== PE P-16:0_18:0 ==

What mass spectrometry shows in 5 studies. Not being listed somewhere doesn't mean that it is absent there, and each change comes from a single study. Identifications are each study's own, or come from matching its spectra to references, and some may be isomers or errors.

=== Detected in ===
  786-O xenograft tumor (Homo sapiens with Mus musculus) — 1 study
  gingiva (Homo sapiens) — 1 study
  breast cancer cell lines (Homo sapiens) — 1 study
  skin (Mus musculus) — 1 study
  blubber (Tursiops truncatus) — 1 study